Lipids detected in negative ion mode in Pseudomonas aeruginosa PA14 cell pellets

Wild-type Pseudomonas aeruginosa PA14 and a strain lacking plpD were grown in LB broth to mid-log phase, washed, and their lipids were extracted and analysed by reversed-phase LC-MS in negative ion mode. PlpD is an outer membrane protein of the Omp85 family whose patatin-like domain can act as a phospholipase in vitro. This domain was thought to be translocated to the cell surface, but the study found that it stays in the periplasm. This page lists the lipids identified across both strains together.

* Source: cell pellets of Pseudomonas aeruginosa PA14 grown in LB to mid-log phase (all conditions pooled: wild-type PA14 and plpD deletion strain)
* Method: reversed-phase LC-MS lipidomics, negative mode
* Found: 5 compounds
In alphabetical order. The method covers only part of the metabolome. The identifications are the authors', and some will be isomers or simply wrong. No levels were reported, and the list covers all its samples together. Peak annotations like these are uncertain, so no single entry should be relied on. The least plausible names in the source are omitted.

* FA 10:0;O
* FA 12:0;O
* FA 18:1
* LPE 16:0
* LPE 18:1

The hydroxylated 10- and 12-carbon fatty acids could be 3-hydroxydecanoic and 3-hydroxydodecanoic acids, which are known building blocks of Pseudomonas lipid A and rhamnolipids. Identifications were made by matching accurate mass and retention time to a library, so they should be treated as putative.